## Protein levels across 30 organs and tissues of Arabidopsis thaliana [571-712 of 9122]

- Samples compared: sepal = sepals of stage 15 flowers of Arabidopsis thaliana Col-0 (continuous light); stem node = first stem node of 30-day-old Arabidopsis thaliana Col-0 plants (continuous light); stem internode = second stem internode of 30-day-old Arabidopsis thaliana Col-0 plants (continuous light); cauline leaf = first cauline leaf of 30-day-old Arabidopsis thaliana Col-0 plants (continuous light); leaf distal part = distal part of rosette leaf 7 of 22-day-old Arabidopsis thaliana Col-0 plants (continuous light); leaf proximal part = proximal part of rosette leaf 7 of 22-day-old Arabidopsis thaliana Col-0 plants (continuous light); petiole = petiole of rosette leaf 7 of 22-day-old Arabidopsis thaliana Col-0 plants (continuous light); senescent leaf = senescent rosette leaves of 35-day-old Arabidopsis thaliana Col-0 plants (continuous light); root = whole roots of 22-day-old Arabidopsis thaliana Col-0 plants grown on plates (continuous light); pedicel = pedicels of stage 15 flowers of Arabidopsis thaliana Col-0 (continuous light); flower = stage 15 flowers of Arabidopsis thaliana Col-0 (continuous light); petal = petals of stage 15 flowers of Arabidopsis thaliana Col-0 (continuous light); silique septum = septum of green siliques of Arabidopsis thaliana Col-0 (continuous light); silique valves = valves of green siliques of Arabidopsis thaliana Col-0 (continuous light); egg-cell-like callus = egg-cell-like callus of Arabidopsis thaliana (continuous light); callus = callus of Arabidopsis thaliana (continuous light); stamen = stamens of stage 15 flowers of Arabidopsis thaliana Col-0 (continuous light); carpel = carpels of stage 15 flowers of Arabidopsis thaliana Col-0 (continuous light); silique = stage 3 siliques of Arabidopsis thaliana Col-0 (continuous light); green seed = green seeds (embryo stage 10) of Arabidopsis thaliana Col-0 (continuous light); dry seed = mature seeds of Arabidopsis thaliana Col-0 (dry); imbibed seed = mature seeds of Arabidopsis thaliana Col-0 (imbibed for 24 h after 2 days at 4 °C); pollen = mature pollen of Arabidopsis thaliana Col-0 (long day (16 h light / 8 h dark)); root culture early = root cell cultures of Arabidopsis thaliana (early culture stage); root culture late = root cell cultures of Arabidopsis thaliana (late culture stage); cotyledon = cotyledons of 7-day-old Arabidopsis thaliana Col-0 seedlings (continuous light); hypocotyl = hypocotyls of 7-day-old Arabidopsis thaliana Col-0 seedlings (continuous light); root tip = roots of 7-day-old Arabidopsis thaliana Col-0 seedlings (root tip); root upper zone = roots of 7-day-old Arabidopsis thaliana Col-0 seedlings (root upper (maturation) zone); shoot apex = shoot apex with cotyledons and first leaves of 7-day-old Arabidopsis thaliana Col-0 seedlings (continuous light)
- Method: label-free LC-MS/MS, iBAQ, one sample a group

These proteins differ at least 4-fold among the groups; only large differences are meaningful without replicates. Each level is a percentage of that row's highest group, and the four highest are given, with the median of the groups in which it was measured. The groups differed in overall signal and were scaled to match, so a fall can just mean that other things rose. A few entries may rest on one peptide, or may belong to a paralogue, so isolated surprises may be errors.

| gene | accession | protein name | levels |
| --- | --- | --- | --- |
| GLP4 | P94014 | Germin-like protein subfamily 2 member 1 | root (100), silique septum (72), root upper zone (71), senescent leaf (51), median of 30 (15) |
| PIP2-1 | P43286 | Aquaporin PIP2-1 | silique valves (100), cauline leaf (78), stem node (68), stem internode (56), median of 30 (19) |
| FKBP15-2 | Q38936 | Peptidyl-prolyl cis-trans isomerase FKBP15-2 | pollen (100), stamen (19), green seed (18), root (15), median of 30 (8) |
| At1g65090 | AT1G65090 | Nucleolin | dry seed (100), imbibed seed (67), green seed (17), silique valves (<1), median of 29 (<1) |
| PGD2 | Q9FWA3 | 6-phosphogluconate dehydrogenase, decarboxylating 2 | pollen (100), root (54), stem node (45), stem internode (43), median of 30 (29) |
| ERD14 | P42763 | Dehydrin ERD14 | stem internode (100), stem node (81), pedicel (57), silique valves (46), median of 30 (23) |
| FTSH1 | Q39102 | ATP-dependent zinc metalloprotease FTSH 1, chloroplastic | cotyledon (100), cauline leaf (88), leaf proximal part (75), leaf distal part (70), median of 30 (18) |
| ADF7 | Q67ZM4 | Actin-depolymerizing factor 7 | pollen (100), stamen (23), flower (5), petal (4), median of 26 (<1) |
| ALDH7B4 | Q9SYG7 | Aldehyde dehydrogenase family 7 member B4 | imbibed seed (100), dry seed (71), green seed (52), callus (38), median of 30 (12) |
| At3g58610 | Q05758 | Ketol-acid reductoisomerase, chloroplastic | cotyledon (100), leaf distal part (67), root culture late (62), leaf proximal part (59), median of 30 (25) |
| CP29B | Q9ZUU4 | RNA-binding protein CP29B, chloroplastic | cotyledon (100), leaf distal part (78), shoot apex (65), leaf proximal part (62), median of 30 (8) |
| AGP31 | Q9FZA2 | Non-classical arabinogalactan protein 31 | root (100), callus (90), imbibed seed (73), hypocotyl (62), median of 30 (29) |
| RPL37AC | Q8RXU5 | Large ribosomal subunit protein eL43y | shoot apex (100), root culture early (92), callus (82), cotyledon (75), median of 29 (50) |
| GLO2 | Q9LRS0 | Glycolate oxidase 2 | cotyledon (100), leaf proximal part (77), cauline leaf (75), leaf distal part (59), median of 30 (4) |
| PSBT | Q39195 | Photosystem II 5 kDa protein, chloroplastic | silique septum (100), leaf proximal part (50), leaf distal part (43), stem internode (36), median of 26 (13) |
| RPL38A | O22860 | Large ribosomal subunit protein eL38z/eL38y | pollen (100), imbibed seed (78), green seed (66), shoot apex (64), median of 30 (29) |
| AT1G03230 | AT1G03230 |  | callus (100), root (48), root upper zone (45), hypocotyl (36), median of 30 (11) |
| SSL11 | P92976 | Protein STRICTOSIDINE SYNTHASE-LIKE 11 | pollen (100), stamen (21), egg-cell-like callus (19), callus (6), median of 30 (<1) |
| CPN10 | P34893 | 10 kDa chaperonin, mitochondrial | pollen (100), dry seed (67), egg-cell-like callus (61), root culture early (60), median of 30 (32) |
| At2g04115 | AT2G04115 | S-protein homolog | pollen (100), stamen (31), petal (6), flower (5), median of 14 (<1) |
| AT3G10460 | AT3G10460 |  | pollen (100), stamen (11), flower (4), petal (2), median of 17 (<1) |
| PER45 | Q96522 | Peroxidase 45 | root (100), root upper zone (97), root tip (75), hypocotyl (11), median of 30 (<1) |
| rpl16 | P56793 | Large ribosomal subunit protein uL16c | leaf proximal part (100), cotyledon (84), leaf distal part (68), shoot apex (60), median of 29 (10) |
| LTPG6 | F4I082 | Non-specific lipid transfer protein GPI-anchored 6 | petal (100), sepal (43), silique valves (39), stamen (36), median of 30 (14) |
| LTPG1 | Q9C7F7 | Non-specific lipid transfer protein GPI-anchored 1 | imbibed seed (100), green seed (58), petal (50), dry seed (46), median of 30 (23) |
| At5g14910 | AT5G14910 | AT5g14910/F2G14_30 | cotyledon (100), leaf distal part (62), shoot apex (62), leaf proximal part (47), median of 30 (8) |
| SCPL34 | Q0WPR4 | Serine carboxypeptidase-like 34 | silique valves (100), sepal (35), silique septum (27), green seed (14), median of 30 (4) |
| rps4 | P56799 | Small ribosomal subunit protein uS4c | leaf proximal part (100), pedicel (83), leaf distal part (77), cotyledon (70), median of 30 (8) |
| MFP2 | Q9ZPI5 | Peroxisomal fatty acid beta-oxidation multifunctional protein MFP2 | pollen (100), stamen (36), imbibed seed (30), silique valves (26), median of 30 (12) |
| SPP2 | Q9SJ66 | Probable sucrose-phosphatase 2 | pollen (100), stamen (26), silique valves (25), sepal (22), median of 30 (13) |
| ARGAH2 | Q9ZPF5 | Arginase 2, chloroplastic/mitochondrial | senescent leaf (100), silique valves (86), sepal (53), cauline leaf (46), median of 30 (3) |
| JAL34 | O04310 | Jacalin-related lectin 34 | root upper zone (100), root (80), hypocotyl (76), callus (71), median of 30 (<1) |
| AED3 | O04496 | Aspartyl protease AED3 | cauline leaf (100), petiole (76), leaf distal part (65), leaf proximal part (63), median of 30 (16) |
| GDH2 | Q38946 | Glutamate dehydrogenase 2 | pollen (100), root (68), root upper zone (65), silique septum (56), median of 30 (21) |
| rps3 | P56798 | Small ribosomal subunit protein uS3c | cotyledon (100), leaf proximal part (93), leaf distal part (80), shoot apex (70), median of 30 (9) |
| RPL19A | Q9SRX2 | Large ribosomal subunit protein eL19x | pollen (100), shoot apex (28), stem node (26), egg-cell-like callus (25), median of 30 (11) |
| THFS | Q9SPK5 | Formate--tetrahydrofolate ligase | senescent leaf (100), petiole (68), stem node (57), stem internode (56), median of 30 (23) |
| At2g44790 | O80517 | Uclacyanin-2 | root (100), root upper zone (95), root tip (86), hypocotyl (69), median of 30 (4) |
| At5g06290 | Q9C5R8 | 2-Cys peroxiredoxin BAS1-like, chloroplastic | cotyledon (100), cauline leaf (81), leaf distal part (66), leaf proximal part (62), median of 30 (13) |
| At3g51070 | Q9SD39 | Probable methyltransferase PMT27 | pollen (100), stamen (17), flower (4), petal (3), median of 30 (<1) |
| FBA5 | O65581 | Fructose-bisphosphate aldolase 5, cytosolic | cotyledon (100), cauline leaf (68), shoot apex (41), leaf distal part (41), median of 29 (3) |
| BDX | Q8LAR0 | Protein BIIDXI | petal (100), stamen (54), flower (27), callus (25), median of 30 (2) |
| PATL1 | Q56WK6 | Patellin-1 | silique valves (100), cauline leaf (55), stem node (51), stem internode (49), median of 30 (12) |
| CAT1 | Q96528 | Catalase-1 | pollen (100), imbibed seed (34), silique valves (33), dry seed (28), median of 30 (6) |
| PAP6 | Q9LW57 | Plastid-lipid-associated protein 6, chloroplastic | imbibed seed (100), cauline leaf (75), silique valves (68), leaf proximal part (56), median of 30 (17) |
| QCR6-1 | Q0WWE3 | Cytochrome b-c1 complex subunit 6-1, mitochondrial | pollen (100), silique septum (50), stamen (27), silique valves (20), median of 30 (6) |
| RPS30A | P49689 | Small ribosomal subunit protein eS30z/eS30y/eS30x | root tip (100), cotyledon (90), pollen (86), pedicel (83), median of 30 (45) |
| PER49 | O23237 | Peroxidase 49 | root culture late (100), egg-cell-like callus (75), callus (40), root (13), median of 30 (<1) |
| HEL | P43082 | Hevein-like preproprotein | senescent leaf (100), petiole (23), stem node (22), hypocotyl (12), median of 30 (1) |
| GASA10 | Q8LFM2 | Gibberellin-regulated protein 10 | pollen (100), stamen (34), green seed (33), silique septum (13), median of 27 (1) |
| PSRP2 | Q8VYM4 | Small ribosomal subunit protein cS22 | cotyledon (100), leaf distal part (74), shoot apex (73), leaf proximal part (56), median of 30 (9) |
| LAP1 | P30184 | Leucine aminopeptidase 1 | silique septum (100), senescent leaf (97), silique valves (72), imbibed seed (63), median of 30 (35) |
| UXS2 | Q9LZI2 | UDP-glucuronic acid decarboxylase 2 | pollen (100), stamen (24), root tip (17), root culture early (13), median of 30 (6) |
| LRX3 | Q9T0K5 | Leucine-rich repeat extensin-like protein 3 | silique valves (100), senescent leaf (79), silique septum (73), cauline leaf (67), median of 30 (24) |
| RPL6 | O23049 | Large ribosomal subunit protein uL6c | shoot apex (100), cotyledon (94), leaf distal part (76), leaf proximal part (76), median of 30 (10) |
| At1g72230 | AT1G72230 | (thale cress) hypothetical protein | silique septum (100), stem node (97), stem internode (79), silique valves (65), median of 29 (3) |
| ESFL9 | A8MQY8 | EMBRYO SURROUNDING FACTOR 1-like protein 9 | pollen (100), stamen (29), flower (5), petal (3), median of 14 (<1) |
| GAPA2 | Q9LPW0 | Glyceraldehyde-3-phosphate dehydrogenase GAPA2, chloroplastic | cotyledon (100), leaf distal part (60), leaf proximal part (55), cauline leaf (50), median of 30 (11) |
| OEP161 | Q9ZV24 | Outer envelope pore protein 16-1, chloroplastic | leaf proximal part (100), silique septum (70), cotyledon (62), senescent leaf (60), median of 30 (12) |
| PORB | P21218 | Protochlorophyllide reductase B, chloroplastic | cotyledon (100), leaf proximal part (79), leaf distal part (78), shoot apex (73), median of 30 (2) |
| CHLI2 | Q5XF33 | Magnesium-chelatase subunit ChlI-2, chloroplastic | cotyledon (100), shoot apex (67), leaf distal part (67), leaf proximal part (49), median of 30 (6) |
| At5g26280 | AT5G26280 | AT5g26280/T19G15_130 | root upper zone (100), cotyledon (63), root (62), hypocotyl (40), median of 30 (<1) |
| At5g66780 | AT5G66780 | (thale cress) hypothetical protein | dry seed (100), imbibed seed (59), green seed (5), silique valves (<1), median of 19 (<1) |
| UCRY | Q94K78 | Cytochrome b-c1 complex subunit 10, mitochondrial | pollen (100), callus (37), cauline leaf (28), root culture late (27), median of 30 (14) |
| At5g44310 | AT5G44310 | Late embryogenesis abundant protein (LEA) family protein | dry seed (100), imbibed seed (56), green seed (10), hypocotyl (<1), median of 29 (<1) |
| MLP329 | Q9ZVF2 | MLP-like protein 329 | root (100), root upper zone (56), root tip (21), hypocotyl (3), median of 28 (<1) |
| BCAT4 | Q9LE06 | Methionine aminotransferase BCAT4 | silique septum (100), stem node (49), cauline leaf (44), petiole (33), median of 30 (1) |
| At3g22845 | Q9LIL4 | Transmembrane emp24 domain-containing protein p24beta3 | pollen (100), imbibed seed (51), dry seed (50), green seed (30), median of 30 (11) |
| PER41 | O23609 | Peroxidase 41 | pollen (100), stamen (15), flower (3), petal (2), median of 25 (<1) |
| At5g10160 | AT5G10160 | 3-hydroxyacyl-[acyl-carrier-protein] dehydratase | dry seed (100), imbibed seed (96), green seed (70), leaf proximal part (29), median of 30 (19) |
| RPL11 | Q9MAP3 | Large ribosomal subunit protein uL11c | cotyledon (100), leaf proximal part (68), leaf distal part (56), shoot apex (52), median of 30 (5) |
| GDPDL6 | Q9FGT9 | Glycerophosphodiester phosphodiesterase GDPDL6 | pollen (100), stamen (21), flower (4), petal (3), median of 30 (<1) |
| BCA3 | Q9ZUC2 | Beta carbonic anhydrase 3 | pollen (100), stamen (25), silique septum (10), flower (7), median of 28 (<1) |
| RPL3A | Q9SKX4 | Large ribosomal subunit protein uL3c | leaf proximal part (100), cotyledon (90), leaf distal part (83), shoot apex (65), median of 30 (7) |
| RPL9 | P25864 | Large ribosomal subunit protein bL9c | leaf proximal part (100), cotyledon (89), shoot apex (84), leaf distal part (78), median of 30 (10) |
| PDH2 | Q38799 | Pyruvate dehydrogenase E1 component subunit beta-1, mitochondrial | pollen (100), cauline leaf (63), senescent leaf (57), silique septum (54), median of 30 (38) |
| BG2 | P33157 | Glucan endo-1,3-beta-glucosidase, acidic isoform | senescent leaf (100), leaf proximal part (64), cauline leaf (46), stem node (16), median of 29 (<1) |
| CBBY | Q94K71 | CBBY-like protein | cotyledon (100), cauline leaf (84), leaf distal part (65), leaf proximal part (60), median of 30 (4) |
| AT5G26260 | AT5G26260 |  | callus (100), root upper zone (68), root (64), root tip (57), median of 30 (<1) |
| NRS/ER | Q9LQ04 | Bifunctional dTDP-4-dehydrorhamnose 3,5-epimerase/dTDP-4-dehydrorhamnose reductase | pollen (100), root upper zone (47), root tip (45), green seed (39), median of 30 (16) |
| CYC1-1 | Q9LK29 | Cytochrome c1 1, heme protein, mitochondrial | pollen (100), stamen (29), dry seed (28), sepal (27), median of 30 (14) |
| PER27 | Q43735 | Peroxidase 27 | root upper zone (100), root (88), root tip (82), green seed (15), median of 30 (<1) |
| SSL9 | Q9M1J6 | Protein STRICTOSIDINE SYNTHASE-LIKE 9 | imbibed seed (100), dry seed (87), root upper zone (18), root (14), median of 30 (2) |
| SCRL25 | P82644 | Putative defensin-like protein 231 | pollen (100), stamen (11), flower (3), petal (1), median of 20 (<1) |
| SBT1.7 | O65351 | Subtilisin-like protease SBT1.7 | green seed (100), dry seed (71), silique valves (65), silique septum (56), median of 30 (16) |
| VHA-G1 | O82628 | V-type proton ATPase subunit G1 | silique valves (100), dry seed (89), silique septum (67), pedicel (58), median of 30 (13) |
| SOT18 | Q9C9C9 | Cytosolic sulfotransferase 18 | silique septum (100), cauline leaf (28), stem node (27), petiole (26), median of 30 (6) |
| XTH7 | Q8LER3 | Probable xyloglucan endotransglucosylase/hydrolase protein 7 | cotyledon (100), petal (75), leaf proximal part (58), shoot apex (57), median of 30 (4) |
| LPD2 | F4JLP5 | Dihydrolipoyl dehydrogenase 2, chloroplastic | dry seed (100), green seed (64), imbibed seed (57), leaf distal part (33), median of 30 (17) |
| POP2 | Q94CE5 | Gamma-aminobutyrate transaminase POP2, mitochondrial | pollen (100), senescent leaf (49), stamen (46), egg-cell-like callus (45), median of 30 (23) |
| HSP90-1 | P27323 | Heat shock protein 90-1 | dry seed (100), imbibed seed (77), root culture early (13), root culture late (11), median of 30 (2) |
| PETs | Q9SZD6 | Polyprotein of EF-Ts, chloroplastic | cotyledon (100), leaf distal part (77), shoot apex (68), leaf proximal part (55), median of 30 (7) |
| GSTF6 | P42760 | Glutathione S-transferase F6 | senescent leaf (100), leaf proximal part (80), petiole (43), cauline leaf (40), median of 30 (7) |
| SUS2 | Q00917 | Sucrose synthase 2 | green seed (100), imbibed seed (22), dry seed (17), root (<1), median of 30 (<1) |
| AIR12 | Q94BT2 | Auxin-induced in root cultures protein 12 | silique valves (100), silique septum (98), stamen (73), imbibed seed (61), median of 30 (23) |
| At5g47030 | Q96252 | ATP synthase subunit delta', mitochondrial | pollen (100), silique septum (75), senescent leaf (60), dry seed (53), median of 30 (30) |
| At3g47070 | AT3G47070 | Uncharacterized protein At3g47070 | cotyledon (100), silique valves (74), cauline leaf (73), leaf distal part (71), median of 29 (22) |
| NIR1 | Q39161 | Ferredoxin--nitrite reductase, chloroplastic | cotyledon (100), cauline leaf (83), leaf proximal part (64), leaf distal part (55), median of 30 (14) |
| At3g02730 | Q9XFH8 | Thioredoxin F1, chloroplastic | cotyledon (100), leaf distal part (73), leaf proximal part (69), cauline leaf (62), median of 30 (11) |
| STP6 | Q9SFG0 | Sugar transport protein 6 | pollen (100), stamen (13), flower (3), petal (2), median of 20 (<1) |
| UGP2 | Q9M9P3 | UTP--glucose-1-phosphate uridylyltransferase 2 | pollen (100), stamen (35), stem node (23), egg-cell-like callus (21), median of 30 (12) |
| SBTI1.1 | Q84WS0 | Subtilisin-like protease SBT1.1 | imbibed seed (100), dry seed (90), green seed (49), stem node (8), median of 30 (1) |
| VHA-E1 | Q39258 | V-type proton ATPase subunit E1 | silique valves (100), senescent leaf (91), leaf proximal part (85), cauline leaf (83), median of 30 (43) |
| FIB1 | Q9FEF8 | rRNA 2'-O-methyltransferase fibrillarin 1 | root culture early (100), root culture late (83), callus (74), egg-cell-like callus (69), median of 30 (14) |
| PER64 | Q43872 | Peroxidase 64 | stem internode (100), stem node (72), silique septum (52), silique valves (48), median of 29 (<1) |
| RPL31 | Q9FWS4 | Large ribosomal subunit protein bL31c | cotyledon (100), shoot apex (87), leaf distal part (57), cauline leaf (56), median of 30 (9) |
| MAM1 | Q9FG67 | Methylthioalkylmalate synthase 1, chloroplastic | silique septum (100), cauline leaf (34), petiole (33), hypocotyl (29), median of 30 (<1) |
| At5g20950 | AT5G20950 | Beta-D-glucan exohydrolase-like protein | dry seed (100), imbibed seed (76), callus (63), silique septum (54), median of 30 (24) |
| RPS28C | P34789 | Small ribosomal subunit protein eS28x | root upper zone (100), root (83), pollen (59), cotyledon (55), median of 30 (35) |
| At4g02360 | AT4G02360 | T14P8.17 | imbibed seed (100), dry seed (21), green seed (13), hypocotyl (12), median of 29 (2) |
| RPL12C | P36212 | Large ribosomal subunit protein bL12cx | leaf distal part (100), cotyledon (90), leaf proximal part (84), petiole (70), median of 30 (9) |
| PME36 | Q84R10 | Probable pectinesterase/pectinesterase inhibitor 36 | dry seed (100), imbibed seed (94), green seed (40), root (<1), median of 29 (<1) |
| F-ATMBP | Q9SAV1 | Myrosinase-binding protein 2 | stamen (100), carpel (74), flower (68), silique (60), median of 30 (<1) |
| AOC2 | Q9LS02 | Allene oxide cyclase 2, chloroplastic | senescent leaf (100), cotyledon (51), leaf proximal part (48), leaf distal part (47), median of 30 (2) |
| PME67 | Q9LSP1 | Probable pectinesterase 67 | pollen (100), stamen (29), flower (5), petal (5), median of 29 (<1) |
| AT1G51400 | AT1G51400 |  | silique septum (100), leaf proximal part (65), senescent leaf (58), pedicel (43), median of 27 (12) |
| CYSC1 | Q9S757 | Bifunctional L-3-cyanoalanine synthase/cysteine synthase C1, mitochondrial | senescent leaf (100), cotyledon (98), cauline leaf (70), hypocotyl (62), median of 30 (23) |
| UXS3 | Q9FIE8 | UDP-glucuronic acid decarboxylase 3 | pollen (100), silique septum (75), stem internode (74), stamen (62), median of 30 (19) |
| AT4G12290 | AT4G12290 |  | dry seed (100), imbibed seed (84), senescent leaf (56), green seed (46), median of 30 (2) |
| At3g24170 | P48641 | Glutathione reductase, cytosolic | pollen (100), silique septum (68), silique valves (68), sepal (46), median of 30 (24) |
| RPS23B | P49201 | Small ribosomal subunit protein uS12y | pollen (100), root culture early (85), root (74), pedicel (71), median of 30 (51) |
| CHLM | Q9SW18 | Magnesium protoporphyrin IX methyltransferase, chloroplastic | cotyledon (100), cauline leaf (91), leaf distal part (72), shoot apex (66), median of 30 (6) |
| At5g13850 | Q6ICZ8 | Nascent polypeptide-associated complex subunit alpha-like protein 3 | imbibed seed (100), dry seed (93), root culture early (51), root culture late (42), median of 30 (30) |
| ENODL2 | Q9T076 | Early nodulin-like protein 2 | leaf proximal part (100), cotyledon (83), cauline leaf (76), leaf distal part (73), median of 30 (19) |
| MLP43 | Q9SSK5 | MLP-like protein 43 | hypocotyl (100), petiole (71), stem internode (36), cotyledon (35), median of 30 (2) |
| CLPB1 | P42730 | Chaperone protein ClpB1 | dry seed (100), imbibed seed (61), root culture early (2), root culture late (1), median of 30 (<1) |
| HEMC | Q43316 | Porphobilinogen deaminase, chloroplastic | cotyledon (100), leaf distal part (95), shoot apex (83), leaf proximal part (73), median of 30 (13) |
| RPL5 | O04603 | Large ribosomal subunit protein uL5c | leaf proximal part (100), cotyledon (100), shoot apex (83), leaf distal part (74), median of 30 (8) |
| RPL12B | Q9LFH5 | Large ribosomal subunit protein uL11y | pollen (100), leaf distal part (76), leaf proximal part (71), cotyledon (57), median of 30 (40) |
| At1g48990 | AT1G48990 | F27J15.22 | dry seed (100), imbibed seed (38), green seed (12), silique valves (<1), median of 25 (<1) |
| GAMMACA2 | Q9C6B3 | Gamma carbonic anhydrase 2, mitochondrial | pollen (100), stamen (57), silique valves (50), cauline leaf (46), median of 30 (34) |
| At1g71500 | AT1G71500 | Uncharacterized protein At1g71500 | cotyledon (100), leaf proximal part (73), leaf distal part (62), cauline leaf (61), median of 30 (5) |
| AGL11 | Q38836 | Agamous-like MADS-box protein AGL11 | imbibed seed (100), dry seed (32), green seed (3), silique (3), median of 20 (<1) |
| At4g00585 | AT4G00585 | Transmembrane protein | pollen (100), silique (27), pedicel (25), stem internode (22), median of 30 (7) |
| At2g47340 | AT2G47340 | Pectinesterase inhibitor domain-containing protein | pollen (100), stamen (10), flower (2), petal (1), median of 23 (<1) |
| PER57 | Q43729 | Peroxidase 57 | root upper zone (100), root tip (82), root (66), hypocotyl (25), median of 30 (<1) |
| BAM5 | P25853 | Beta-amylase 5 | sepal (100), green seed (89), silique valves (60), stamen (55), median of 30 (9) |
| At2g14610 | P33154 | Pathogenesis-related protein 1 | senescent leaf (100), cauline leaf (55), leaf proximal part (30), dry seed (2), median of 26 (<1) |
| LTPG31 | Q8VYI9 | Non-specific lipid transfer protein GPI-anchored 31 | green seed (100), egg-cell-like callus (94), imbibed seed (82), stamen (48), median of 30 (12) |
| At4g30880 | AT4G30880 | Bifunctional inhibitor/plant lipid transfer protein/seed storage helical domain-containing protein | dry seed (100), green seed (50), imbibed seed (34), cauline leaf (<1), median of 26 (<1) |
| At3g43860 | Q8VYG3 | Endoglucanase 16 | pollen (100), stamen (17), flower (3), petal (3), median of 23 (<1) |
| OASA1 | P47998 | Cysteine synthase 1 | silique septum (100), cauline leaf (92), petiole (88), cotyledon (83), median of 30 (45) |